Metabolites detected in the expanding xylem of mature aspen (Populus tremula) stems by GC-MS

Frozen stem blocks from mature aspen trees of one clone, sampled in midsummer, were cut into serial tangential cryosections across the wood-forming zone. Sections identified anatomically as expanding xylem were profiled by gas chromatography–mass spectrometry after silylation. In this zone, newly formed cambial derivatives enlarge before they lay down lignified secondary walls.

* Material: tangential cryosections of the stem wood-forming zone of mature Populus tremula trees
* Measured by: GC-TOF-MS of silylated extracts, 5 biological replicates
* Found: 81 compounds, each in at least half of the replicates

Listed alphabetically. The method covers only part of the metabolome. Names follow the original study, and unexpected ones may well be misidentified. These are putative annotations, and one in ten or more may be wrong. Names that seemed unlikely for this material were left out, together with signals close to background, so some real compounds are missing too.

1-Caffeoylquinic acid; 2-Oxoglutaric acid; 4-Hydroxybenzoic acid; Adipic acid; Alanine; alpha-Linolenic acid; alpha-Tocopherol; AMP; Arachidic acid; Ascorbic acid; Aspartic acid; Benzoic acid; beta-Sitosterol; Catechin; cis-Aconitic acid; Citric acid; Dehydroascorbic acid; Ethanolamine; Ferulic acid; Fructose; Fructose 6-phosphate; Fumaric acid.
GABA; Galactinol; Galactonic acid; Glucaric acid; Gluconic acid; Gluconolactone; Glucose 6-phosphate; Glutamic acid; Glutamine; Glutaric acid; Glyceric acid; Glycerol; Glycerol 3-phosphate; Glycine; Glycolic acid; Heptadecanoic acid; Inositol 1-phosphate; Isocitric acid; Isoleucine; Lactic acid; Lauric acid; Leucine.
Linoleic acid; Maleic acid; Malic acid; Maltotriose; myo-Inositol; Nicotinic acid; Nonanoic acid; Oleic acid; Ornithine; Oxalic acid; Palmitic acid; Phenylalanine; Phosphate; Pipecolic acid; Proline; Putrescine; Pyruvic acid; Raffinose; Rhamnose; Salicyloylsalicin; Sedoheptulose 7-phosphate; Serine.
Shikimic acid; Sinapyl alcohol; Spermidine; Squalene; Stearic acid; Succinic acid; Sucrose; Threonine; trans-Aconitic acid; Tremulacin; Tryptophan; Uracil; Urea; Valine; Xylulose 5-phosphate.

Fructose, hexose phosphates, ascorbic acid and related sugar acids are represented here, along with amino acids, polyamines and monolignol-pathway compounds such as shikimic acid, phenylalanine, ferulic acid and sinapyl alcohol. Tremulacin and salicyloylsalicin from the salicinoid family were also detected.